Title: Metabolites and lipids detected in Yucatan minipig arterial and venous serum by positive-mode HILIC LC-MS

Serum was collected from arteries and from veins draining individual organs in anesthetized Yucatan minipigs, both after an overnight fast and at intervals after a liquid meal delivered by gastric tube. Extracts were separated by hydrophilic interaction chromatography and measured by positive-ion high-resolution mass spectrometry. The list pools compounds reported across all vessels and feeding states.

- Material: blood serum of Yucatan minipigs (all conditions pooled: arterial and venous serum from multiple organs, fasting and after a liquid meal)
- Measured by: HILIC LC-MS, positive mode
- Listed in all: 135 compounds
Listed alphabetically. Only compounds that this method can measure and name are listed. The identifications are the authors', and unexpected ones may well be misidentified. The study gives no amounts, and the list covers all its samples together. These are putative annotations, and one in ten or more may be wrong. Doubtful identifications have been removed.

- 1-Methyladenosine (tentative)
- 2-Aminobutyric acid
- 3-Ureidopropionic acid
- 4-Guanidinobutanoic acid
- Adenine
- Ala-Pro
- Anserine
- Ascorbic acid
- beta-Alanine
- Betaine
- CAR 10:0
- CAR 10:1
- CAR 12:1
- CAR 14:0
- CAR 14:1
- CAR 14:2
- CAR 16:0
- CAR 16:1
- CAR 18:0
- CAR 18:1
- CAR 18:2
- CAR 2:0
- CAR 3:0
- CAR 4:0
- CAR 4:0;OH
- CAR 5:0
- CAR 6:0
- CAR 8:0
- Carnosine
- Cer 18:1;O2/18:0
- Cer 18:1;O2/20:0
- Cer 18:1;O2/22:0
- Cer 18:1;O2/24:1
- Citrulline
- Cortisone
- Cysteine-glutathione disulfide
- Deoxycarnitine
- DG 34:1
- DG 34:2
- DG 36:3
- DG 36:4
- Glutathione
- Gly-Leu (tentative)
- Gly-Pro (tentative)
- Glycerophosphocholine (tentative)
- Glycochenodeoxycholic acid
- Homoarginine (tentative)
- Homocitrulline (tentative)
- Indole-3-propionic acid
- Inosine
- Kynurenic acid
- Kynurenine
- LPC 14:0
- LPC 15:0
- LPC 16:0
- LPC 16:1
- LPC 18:0
- LPC 18:2
- LPC 18:3
- LPC 20:1
- LPC 20:2
- LPC 20:3
- LPC 20:4
- LPC 20:5
- LPC 22:4
- LPC 22:5
- LPC 22:6
- LPC O-18:0
- LPC P-16:0
- LPC P-18:0
- LPC P-18:1
- Methionine sulfoxide
- Methylguanidine
- MG 18:1
- N-Acetylleucine
- Ornithine
- PC 16:0_16:0
- PC 30:0
- PC 32:1
- PC 32:2
- PC 34:0
- PC 34:1
- PC 34:2
- PC 34:3
- PC 36:2
- PC 36:3
- PC 36:4
- PC 38:3
- PC 38:4
- PC 38:5
- PC 38:6
- PC 40:5
- PC 40:6
- PE 34:1
- PE 34:2
- PE 36:1
- PE 36:2
- PE 36:3
- PE 36:4
- PE 38:4
- PE 38:6
- PE 40:5
- PE 40:6
- PE P-16:0/20:4
- PE P-18:1/20:4
- Phosphocholine
- PI 34:2
- PI 36:4
- PI 38:4
- Pipecolic acid (tentative)
- Pro-Glu (tentative)
- Pro-Thr (tentative)
- Pro-Val
- S1P
- Ser-Ala (tentative)
- SM 18:1;O2/14:0
- SM 18:1;O2/16:0
- SM 18:1;O2/18:1
- SM 18:1;O2/20:0
- SM 18:1;O2/20:1
- SM 18:1;O2/22:0
- SM 18:1;O2/22:1
- SM 18:1;O2/23:0
- SM 18:1;O2/24:0
- SM 18:1;O2/24:1
- Sphinganine
- Stachydrine
- Taurine
- Taurocholic acid
- Tauroursodeoxycholic acid
- trans-4-Hydroxyproline
- Trigonelline
- Uric acid
- Val-Lys (tentative)
- Val-Val (tentative)

Much of the list consists of lipid classes that ionize well in positive mode, including a series of acylcarnitines from acetyl- to stearoylcarnitine, lysophosphatidylcholines, phosphatidylcholines, sphingomyelins and ceramides. Diet-derived betaines such as stachydrine and trigonelline were also detected, along with the dipeptides anserine and carnosine. The animals were under isoflurane anesthesia and received saline and, as needed, blood-pressure drugs while samples were taken.